## Acoziborole treatment of wild-type bloodstream-form Trypanosoma brucei: metabolite changes

Wild-type bloodstream-form Trypanosoma brucei Lister 427 cells were exposed to acoziborole and compared with untreated cells grown in parallel. Acoziborole is an orally available benzoxaborole for human African trypanosomiasis that inhibits CPSF3, the endonuclease required for mRNA processing in trypanosomes.

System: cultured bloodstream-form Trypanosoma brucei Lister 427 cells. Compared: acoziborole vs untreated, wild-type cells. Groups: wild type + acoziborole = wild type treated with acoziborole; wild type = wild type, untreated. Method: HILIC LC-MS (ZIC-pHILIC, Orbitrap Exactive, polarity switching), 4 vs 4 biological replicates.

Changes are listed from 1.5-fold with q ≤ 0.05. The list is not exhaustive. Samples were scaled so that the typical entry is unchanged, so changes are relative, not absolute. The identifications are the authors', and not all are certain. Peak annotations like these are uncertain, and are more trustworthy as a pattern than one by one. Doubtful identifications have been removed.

Of 105 compounds tested, 7 were higher and 7 lower in “wild type + acoziborole” than in “wild type”.

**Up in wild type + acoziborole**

| Molecule | Fold | Consistent replicates |
| --- | --- | --- |
| Adenine | 5.7-fold | 4/4 |
| 5'-Methylthioadenosine | 4.5-fold | 4/4 |
| S-Adenosylmethionine | 4.2-fold | 4/4 |
| Ornithine | 2.3-fold | 4/4 |
| Glutathione | 1.8-fold | 4/4 |
| UDP-glucose | 1.6-fold | 4/4 |
| 2-Hydroxyglutaric acid | 1.5-fold | 4/4 |

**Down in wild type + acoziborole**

| Name | Fold | Consistent replicates |
| --- | --- | --- |
| PE 34:2 | 2.6-fold | 4/4 |
| Ribose | 2.5-fold | 4/4 |
| Glycerophosphoethanolamine | 2.4-fold | 4/4 |
| Sphinganine | 2.1-fold | 4/4 |
| PE 38:6 | 2-fold | 4/4 |
| Glyceric acid | 1.6-fold | 4/4 |
| Glucosamine 6-phosphate | 1.6-fold | 4/4 |

S-adenosylmethionine, 5'-methylthioadenosine and adenine rise together, which points to a disturbance of methionine and S-adenosylmethionine metabolism. Several phosphatidylethanolamine species and sphinganine are lower.